## Phosphoribosyl formamidocarboxamide

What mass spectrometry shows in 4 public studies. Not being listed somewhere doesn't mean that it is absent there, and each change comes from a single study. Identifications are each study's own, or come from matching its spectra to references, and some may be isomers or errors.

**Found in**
HEK293 cells (Homo sapiens) — 1 study
AGS cells (Homo sapiens) — 1 study
bone marrow-derived macrophages (Mus musculus) — 1 study
cultured cells (Nostoc sp.) — 1 study